Metabolites detected by GC-MS (splitless injection) in germinating Aspergillus nidulans conidiospores

Conidiospores of the model mould Aspergillus nidulans were harvested from plate cultures and incubated in liquid complete medium at 37 °C. Samples were taken hourly during the first six hours of germination and again at 24 hours. Washed cells were extracted and the small molecules were derivatized for gas chromatography–mass spectrometry. Splitless injection sends nearly all of each sample to the column, so it detects less abundant compounds than split injection does.

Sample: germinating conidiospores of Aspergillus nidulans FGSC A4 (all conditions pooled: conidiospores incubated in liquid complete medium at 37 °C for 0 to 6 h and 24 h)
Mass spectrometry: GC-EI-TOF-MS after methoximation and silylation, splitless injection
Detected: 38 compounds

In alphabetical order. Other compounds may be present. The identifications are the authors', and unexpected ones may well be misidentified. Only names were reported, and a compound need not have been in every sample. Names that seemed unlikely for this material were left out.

Alanine
Arabinose
Arabitol
beta-Alanine
Ergosterol
Erythritol
Ethanolamine
FA 18:2
Fumaric acid
GABA
Gluconic acid
Glucose
Glutamic acid
Glyceric acid
Glycerol
Glycerol 3-phosphate
Glycerophosphoglycerol
Glycine
Glycolic acid
Lactic acid
Malic acid
Mannitol
myo-Inositol
Oxalic acid
Palmitic acid
Pantothenic acid
Phosphate
Proline
Pyroglutamic acid
Pyruvic acid
Serine
Squalene
Stearic acid
Succinic acid
Threonine
Trehalose
Uracil
Valine

The list covers central carbon metabolism (pyruvate, lactate, and the TCA-cycle acids succinate, fumarate and malate), several amino acids, and the polyols mannitol, glycerol, arabitol and erythritol, which fungi use as compatible solutes. Ergosterol, the main sterol of fungal membranes, is present along with its precursor squalene, and trehalose is the main storage sugar of dormant conidia. Because the time points are pooled, the list says nothing about when during germination each compound appears.